Hydroxyphenylacetylglycine

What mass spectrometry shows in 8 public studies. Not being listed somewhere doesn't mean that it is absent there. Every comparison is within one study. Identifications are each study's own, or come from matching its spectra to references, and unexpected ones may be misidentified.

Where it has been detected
- blood serum (Mus musculus): 2 studies
- blood serum (Homo sapiens): 1 study
- blood plasma (Homo sapiens): 1 study
- urine (Homo sapiens): 1 study
- feces (Homo sapiens): 1 study
- feces (Mus musculus): 1 study
- blood serum (Rattus norvegicus): 1 study